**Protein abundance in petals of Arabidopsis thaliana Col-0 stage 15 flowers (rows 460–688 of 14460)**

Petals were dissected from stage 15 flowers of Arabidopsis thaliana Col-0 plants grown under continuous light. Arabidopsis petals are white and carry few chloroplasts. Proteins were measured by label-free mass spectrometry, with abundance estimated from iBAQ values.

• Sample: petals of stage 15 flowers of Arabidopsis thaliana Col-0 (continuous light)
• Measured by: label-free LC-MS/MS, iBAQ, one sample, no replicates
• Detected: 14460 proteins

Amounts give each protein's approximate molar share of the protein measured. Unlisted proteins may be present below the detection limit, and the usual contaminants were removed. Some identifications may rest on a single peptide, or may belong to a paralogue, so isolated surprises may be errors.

Gene,Protein name,Amount (%)
CATHB3,Cathepsin B-like protease 3,0.048
At1g53070,Lectin-like protein At1g53070,0.047
At3g28790,DUF1216 domain-containing protein,0.047
GAPB,"Glyceraldehyde-3-phosphate dehydrogenase GAPB, chloroplastic",0.047
CUT1,3-ketoacyl-CoA synthase 6,0.047
CYP20-3,"Peptidyl-prolyl cis-trans isomerase CYP20-3, chloroplastic",0.047
ACBP6,Acyl-CoA-binding domain-containing protein 6,0.047
EMB1467,"NADH dehydrogenase [ubiquinone] iron-sulfur protein 1, mitochondrial",0.047
CYTB5-D,Cytochrome B5 isoform D,0.047
PBG1,Proteasome subunit beta type-4,0.047
DAP,"LL-diaminopimelate aminotransferase, chloroplastic",0.047
PKP2,Plastidial pyruvate kinase 2,0.047
THFS,Formate--tetrahydrofolate ligase,0.047
At4g02580,"NADH dehydrogenase [ubiquinone] flavoprotein 2, mitochondrial",0.047
PDIL1-4,Protein disulfide isomerase-like 1-4,0.046
GDI1,Guanosine nucleotide diphosphate dissociation inhibitor 1,0.046
RPT1A,26S proteasome regulatory subunit 7 homolog A,0.046
GDI2,Guanosine nucleotide diphosphate dissociation inhibitor 2,0.046
MLP328,MLP-like protein 328,0.046
CAC2,"Biotin carboxylase, chloroplastic",0.046
LTPG3,Non-specific lipid transfer protein GPI-anchored 3,0.045
ATTI6,Defensin-like protein 197,0.045
SCPL51,Serine carboxypeptidase-like 51,0.045
At4g31480,Coatomer subunit beta-1,0.045
EXLA1,Expansin-like A1,0.045
SCPL24,Serine carboxypeptidase 24,0.045
SCP2,Sterol carrier protein 2,0.045
YchF1,Obg-like ATPase 1,0.045
RPL6A,Large ribosomal subunit protein eL6z,0.045
At4g39480,Alkane hydroxylase MAH1-like,0.045
At1g04680,Probable pectate lyase 1,0.045
PAD1,Proteasome subunit alpha type-7-A,0.045
CAT1,Catalase-1,0.045
CYC1-1,"Cytochrome c1 1, heme protein, mitochondrial",0.045
HSP70-14,Heat shock 70 kDa protein 14,0.045
SAM1,S-adenosylmethionine synthase 1,0.045
RPL13AA,Large ribosomal subunit protein uL13z,0.045
At2g31390,Probable fructokinase-1,0.044
At1g76160,"Pectinesterase, putative",0.044
AT5G62350,,0.044
At3g63095,Tetratricopeptide repeat (TPR)-like superfamily protein,0.044
ASP2,"Aspartate aminotransferase, cytoplasmic isozyme 1",0.044
GLN1-1,Glutamine synthetase cytosolic isozyme 1-1,0.044
CHI3,Probable chalcone--flavanone isomerase 3,0.044
RPT3,26S proteasome regulatory subunit 6B homolog,0.044
At1g47980,Desiccation-like protein,0.044
ADF3,Actin-depolymerizing factor 3,0.044
JAL35,Jacalin-related lectin 35,0.044
TUBB6,Tubulin beta-6 chain,0.044
AAE3,Oxalate--CoA ligase,0.044
RABB1C,Ras-related protein RABB1c,0.044
UMK3,UMP-CMP kinase 3,0.044
FBA3,"Fructose-bisphosphate aldolase 3, chloroplastic",0.044
PAE7,Pectin acetylesterase 7,0.044
RPL36C,Large ribosomal subunit protein eL36x,0.043
LACS4,Long chain acyl-CoA synthetase 4,0.043
At3g15360,"Thioredoxin M4, chloroplastic",0.043
PSAT1,"Phosphoserine aminotransferase 1, chloroplastic",0.043
ACO1,Aconitate hydratase 1,0.043
CSY4,"Citrate synthase 4, mitochondrial",0.043
At1g51060,Probable histone H2A.1,0.043
NRS/ER,"Bifunctional dTDP-4-dehydrorhamnose 3,5-epimerase/dTDP-4-dehydrorhamnose reductase",0.043
GSTF8,"Glutathione S-transferase F8, chloroplastic",0.043
CYTC-1,Cytochrome c-1,0.043
BCB,Blue copper protein,0.043
NTF2B,Nuclear transport factor 2B,0.042
GAMMACAL1,"Gamma carbonic anhydrase-like 1, mitochondrial",0.042
At4g31340,Uncharacterized protein At4g31340,0.042
CGR2,Probable pectin methylesterase CGR2,0.042
RPL34B,Large ribosomal subunit protein eL34y,0.042
MBP1,Myrosinase-binding protein 1,0.042
IAR4,"Pyruvate dehydrogenase E1 component subunit alpha-2, mitochondrial",0.042
EBP1,ERBB-3 BINDING PROTEIN 1,0.042
AT3G53990,,0.042
At1g15320,Seed dormancy control protein,0.042
PFP-BETA1,Pyrophosphate--fructose 6-phosphate 1-phosphotransferase subunit beta 1,0.042
At1g29140,Uncharacterized protein At1g29140,0.042
petC,"Cytochrome b6-f complex iron-sulfur subunit, chloroplastic",0.041
VHA-C,V-type proton ATPase subunit C,0.041
At2g20870,Putative cell wall protein,0.041
RIDA,"Reactive Intermediate Deaminase A, chloroplastic",0.041
UCR1-1,"Cytochrome b-c1 complex subunit Rieske-1, mitochondrial",0.041
LHCB4.2,"Chlorophyll a-b binding protein CP29.2, chloroplastic",0.041
FKBP15-1,Peptidyl-prolyl cis-trans isomerase FKBP15-1,0.041
At1g51650,"ATP synthase subunit epsilon, mitochondrial",0.041
At1g24360,"3-oxoacyl-[acyl-carrier-protein] reductase, chloroplastic",0.041
CYP20-1,Peptidyl-prolyl cis-trans isomerase CYP20-1,0.041
PAE11,Pectin acetylesterase 11,0.041
At4g21620,(thale cress) hypothetical protein,0.041
RHM2,"Trifunctional UDP-glucose 4,6-dehydratase/UDP-4-keto-6-deoxy-D-glucose 3,5-epimerase/UDP-4-keto-L-rhamnose-reductase RHM2",0.041
PAF1,Proteasome subunit alpha type-1-A,0.041
PBD2,Proteasome subunit beta type-2-B,0.041
LHCB6,,0.04
RABE1C,Ras-related protein RABE1c,0.04
ADF2,Actin-depolymerizing factor 2,0.04
CATHB2,Cathepsin B-like protease 2,0.04
LHCA1,"Chlorophyll a-b binding protein 6, chloroplastic",0.04
At3g13930,"Dihydrolipoyllysine-residue acetyltransferase component 2 of pyruvate dehydrogenase complex, mitochondrial",0.04
At3g07230,Wound-induced basic protein,0.04
LTA2,"Dihydrolipoyllysine-residue acetyltransferase component 4 of pyruvate dehydrogenase complex, chloroplastic",0.04
At2g20360,"NADH dehydrogenase [ubiquinone] 1 alpha subcomplex subunit 9, mitochondrial",0.04
GLOX1,Aldehyde oxidase GLOX1,0.04
CYSC1,"Bifunctional L-3-cyanoalanine synthase/cysteine synthase C1, mitochondrial",0.04
AIR12,Auxin-induced in root cultures protein 12,0.04
CLC2,Clathrin light chain 2,0.04
At5g28840,"GDP-mannose 3,5-epimerase",0.04
ACX4,"Acyl-coenzyme A oxidase 4, peroxisomal",0.04
At3g48140,(thale cress) hypothetical protein,0.039
PAB2,Polyadenylate-binding protein 2,0.039
SMD1B,Small nuclear ribonucleoprotein SmD1b,0.039
APA3,Aspartic proteinase A3,0.039
ECR,Very-long-chain enoyl-CoA reductase,0.039
At5g08300,"Succinate--CoA ligase [ADP-forming] subunit alpha-1, mitochondrial",0.039
RPS2B,Small ribosomal subunit protein uS5y/uS5u/uS5v,0.039
MSBP1,Membrane steroid-binding protein 1,0.039
TSN1,Ribonuclease TUDOR 1,0.039
At2g36580,Pyruvate kinase,0.039
GAD2,Glutamate decarboxylase 2,0.039
GSTU20,Glutathione S-transferase U20,0.039
GGAT1,Glutamate--glyoxylate aminotransferase 1,0.039
CAT2,Catalase-2,0.039
TMN9,Transmembrane 9 superfamily member 9,0.039
At1g33590,Leucine-rich repeat (LRR) family protein,0.038
RPS11C,Small ribosomal subunit protein uS17x,0.038
ALEU,Thiol protease aleurain,0.038
At4g34450,Coatomer subunit gamma,0.038
PFP-ALPHA2,Pyrophosphate--fructose 6-phosphate 1-phosphotransferase subunit alpha 2,0.038
SDF2,Stromal cell-derived factor 2-like protein,0.038
At5g61720,DUF1216 domain-containing protein,0.038
EXPA3,Expansin-A3,0.038
PKP1,"Plastidial pyruvate kinase 1, chloroplastic",0.038
GDH2,Glutamate dehydrogenase 2,0.038
RPS19A,Small ribosomal subunit protein eS19z,0.038
At1g62020,Coatomer subunit alpha-1,0.038
At5g12950,Proline-tRNA ligase (DUF1680),0.038
VLN2,Villin-2,0.038
NAD7,NADH dehydrogenase [ubiquinone] iron-sulfur protein 2,0.038
CHLP,"Geranylgeranyl diphosphate reductase, chloroplastic",0.038
NIT3,Nitrilase 3,0.038
COR47,Dehydrin COR47,0.038
UEV1C,Ubiquitin-conjugating enzyme E2 variant 1C,0.038
PRF4,Profilin-4,0.037
ACP1,"Acyl carrier protein 1, chloroplastic",0.037
AT2G30200,,0.037
At3g28780,DUF1216 domain-containing protein,0.037
AT4G16450,,0.037
MVD1,"Diphosphomevalonate decarboxylase MVD1, peroxisomal",0.037
RABH1B,Ras-related protein RABH1b,0.037
GRF7,14-3-3-like protein GF14 nu,0.037
At4g29680,Alkaline-phosphatase-like family protein,0.037
RABG3F,Ras-related protein RABG3f,0.037
CYTB5-B,Cytochrome b5 isoform B,0.037
CML27,Probable calcium-binding protein CML27,0.036
TIF3F1,Eukaryotic translation initiation factor 3 subunit F,0.036
At5g02240,Uncharacterized protein At5g02240,0.036
UGP2,UTP--glucose-1-phosphate uridylyltransferase 2,0.036
AT5G14030,,0.036
BTF3,Basic transcription factor 3,0.036
FRO1,"NADH dehydrogenase [ubiquinone] iron-sulfur protein 4, mitochondrial",0.036
FUM2,Fumarate hydratase 2,0.036
AMC4,Metacaspase-4,0.036
At1g04170,protein-synthesizing GTPase,0.036
RPN2A,26S proteasome non-ATPase regulatory subunit 1 homolog A,0.036
At5g02560,Probable histone H2A.4,0.036
MUR1,"GDP-mannose 4,6 dehydratase 2",0.036
GRF6,14-3-3-like protein G-BOX factor 14 lambda,0.036
QCR6-1,"Cytochrome b-c1 complex subunit 6-1, mitochondrial",0.036
At3g58610,"Ketol-acid reductoisomerase, chloroplastic",0.036
FTSH2,"ATP-dependent zinc metalloprotease FTSH 2, chloroplastic",0.036
SKU5,Monocopper oxidase-like protein SKU5,0.036
RGP1,UDP-arabinopyranose mutase 1,0.036
PAE1,Proteasome subunit alpha type-5-A,0.036
APX3,L-ascorbate peroxidase 3,0.035
GRF2,14-3-3-like protein GF14 omega,0.035
At1g08110,Lactoylglutathione lyase,0.035
BXL4,Beta-D-xylosidase 4,0.035
LYM1,LysM domain-containing GPI-anchored protein 1,0.035
RPL32B,Large ribosomal subunit protein eL32y,0.035
CYP19-4,Peptidyl-prolyl cis-trans isomerase CYP19-4,0.035
CCH,Copper transport protein CCH,0.035
At3g17940,Aldose 1-epimerase,0.035
RABC1,Ras-related protein RABC1,0.035
AGT2,"Alanine--glyoxylate aminotransferase 2 homolog 1, mitochondrial",0.035
APT3,Adenine phosphoribosyltransferase 3,0.035
At5g05010,Coatomer subunit delta,0.035
ACX1,Peroxisomal acyl-coenzyme A oxidase 1,0.035
At1g02816,Uncharacterized protein,0.034
HSP70-3,Heat shock 70 kDa protein 3,0.034
GSTL3,Glutathione S-transferase L3,0.034
PAC1,Proteasome subunit alpha type-4-A,0.034
PAP1,"Probable plastid-lipid-associated protein 1, chloroplastic",0.034
TPT,"Triose phosphate/phosphate translocator TPT, chloroplastic",0.034
At5g42100,"Glucan endo-1,3-beta-glucosidase 10",0.034
RPL4A,Large ribosomal subunit protein uL4z,0.034
At5g02160,(thale cress) hypothetical protein,0.034
At3g15020,"Malate dehydrogenase 2, mitochondrial",0.034
At3g55410,"2-oxoglutarate dehydrogenase, E1 subunit-like protein",0.034
HEMC,"Porphobilinogen deaminase, chloroplastic",0.034
At3g48460,GDSL esterase/lipase At3g48460,0.034
AAE11,"Butyrate--CoA ligase AAE11, peroxisomal",0.034
At5g66590,(thale cress) hypothetical protein,0.034
At4g25900,glucose-6-phosphate 1-epimerase,0.034
GRXC4,Glutaredoxin-C4,0.034
FQR1,NAD(P)H dehydrogenase (quinone) FQR1,0.034
PDCB4,PLASMODESMATA CALLOSE-BINDING PROTEIN 4,0.034
EXL4,Protein EXORDIUM-like 4,0.034
CYP19-3,Peptidyl-prolyl cis-trans isomerase CYP19-3,0.034
PGD3,"6-phosphogluconate dehydrogenase, decarboxylating 3, chloroplastic",0.034
PDX13,Pyridoxal 5'-phosphate synthase subunit PDX1.3,0.033
VHA-a3,V-type proton ATPase subunit a3,0.033
RPN10,26S proteasome non-ATPase regulatory subunit 4 homolog,0.033
SCPL49,Serine carboxypeptidase-like 49,0.033
RPS15A,Small ribosomal subunit protein uS19u,0.033
PME32,Probable pectinesterase/pectinesterase inhibitor 32,0.033
BCCP1,"Biotin carboxyl carrier protein of acetyl-CoA carboxylase 1, chloroplastic",0.033
At5g11770,"NADH dehydrogenase [ubiquinone] iron-sulfur protein 7, mitochondrial",0.033
atpF,"ATP synthase subunit b, chloroplastic",0.033
ANN2,Annexin D2,0.033
SPR1,Protein SPIRAL1,0.033
At3g22845,Transmembrane emp24 domain-containing protein p24beta3,0.033
ALDH10A8,"Aminoaldehyde dehydrogenase ALDH10A8, chloroplastic",0.033
CAC3,"Acetyl-coenzyme A carboxylase carboxyl transferase subunit alpha, chloroplastic",0.033
AT1G70770,,0.033
KAB1,Probable voltage-gated potassium channel subunit beta,0.033
UVR8,Ultraviolet-B receptor UVR8,0.033
At5g47890,NADH dehydrogenase [ubiquinone] 1 alpha subcomplex subunit 2,0.033
AKR2B,Ankyrin repeat domain-containing protein 2B,0.033
At4g00585,Transmembrane protein,0.033
At3g03100,Probable NADH dehydrogenase [ubiquinone] 1 alpha subcomplex subunit 12,0.033